# TG 18:0_28:0

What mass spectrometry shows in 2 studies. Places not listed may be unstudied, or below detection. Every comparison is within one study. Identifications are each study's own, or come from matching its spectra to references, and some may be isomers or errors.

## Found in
breast cancer cell lines (Homo sapiens) | 1 study
EO771 cells (Mus musculus) | 1 study

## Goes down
palmitoleic acid (5 µM, 2 days) vs DMSO [mouse EO771 breast cancer cells]: 4.2-fold (n=3)